## 16alpha-Hydroxy-DHEA 3-sulfate

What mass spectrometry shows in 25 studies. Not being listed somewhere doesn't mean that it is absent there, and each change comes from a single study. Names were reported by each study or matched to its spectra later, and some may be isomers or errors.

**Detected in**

- blood plasma (Homo sapiens)  15 studies
- blood serum (Homo sapiens)  6 studies
- urine (Homo sapiens)  3 studies
- feces (Homo sapiens)  2 studies
- colostrum (Homo sapiens)  1 study
- meconium (Homo sapiens)  1 study